## Negative-mode metabolites in heterotrophically grown Chromochloris zofingiensis cells

Chromochloris zofingiensis is a green microalga that can grow in the dark on an organic carbon source and accumulates the red ketocarotenoid astaxanthin. Cultures grown heterotrophically, with or without the plant hormone gibberellic acid (GA3), were harvested at several days of growth. The cells were rinsed, freeze-dried and extracted in aqueous methanol. Targeted mass spectrometry in negative ion mode then measured a panel of central metabolites.

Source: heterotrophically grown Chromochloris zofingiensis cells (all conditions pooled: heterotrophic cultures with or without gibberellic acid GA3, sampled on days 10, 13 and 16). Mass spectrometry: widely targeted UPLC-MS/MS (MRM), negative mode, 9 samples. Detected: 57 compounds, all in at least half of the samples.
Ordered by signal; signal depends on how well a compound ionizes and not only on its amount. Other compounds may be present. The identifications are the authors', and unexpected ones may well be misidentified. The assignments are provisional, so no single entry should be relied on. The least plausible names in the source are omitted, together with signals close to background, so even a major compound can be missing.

Succinic acid (tentative); alpha-Linolenic acid (tentative); Citric acid; Sedoheptulose 7-phosphate; Glucose 6-phosphate (tentative); Malic acid (tentative); Glucose 1-phosphate (tentative); Glutathione; Isocitric acid; Tryptophan.
Fructose 6-phosphate (tentative); Sucrose (tentative); Glyceraldehyde 3-phosphate; ADP; Aspartic acid (tentative); UDP-glucose; cis-Aconitic acid; Pantothenic acid; 3-Phosphoglyceric acid; 2-Isopropylmalic acid.
Inositol (tentative); Glucose (tentative); Fructose (tentative); 3-Isopropylmalic acid (tentative); Phosphoenolpyruvic acid; Fructose 1,6-bisphosphate; N-Acetylglutamic acid; N-Acetylornithine; Glutathione disulfide; FMN.
Ribulose 5-phosphate; Erythrose 4-phosphate; Ascorbic acid; Dihydroxyacetone phosphate; Fumaric acid; Allantoin; UDP-N-acetylglucosamine; Phosphoglycolic acid; Sucrose 6-phosphate; NADP+.
2-Oxoglutaric acid; Phosphoserine; Digalactosylglycerol; UMP; UDP-xylose; Xanthine; Uridine; UDP; Xanthosine; Glyceric acid.
Pseudouridine; Shikimate 3-phosphate; gamma-Glu-Cys; MGMG 18:2; Linoleic acid (tentative) or FA 18:2 (tentative); Alanine; Palmitoleic acid (tentative).

The most intense signals are dominated by tricarboxylic acid cycle intermediates (succinate, citrate, isocitrate and malate) and by sugar phosphates of glycolysis and the pentose phosphate pathway, such as sedoheptulose 7-phosphate, glucose 6-phosphate and fructose 6-phosphate. Glutathione also ranks high. Each compound ionizes with a different efficiency, so its rank against other compounds is only approximate.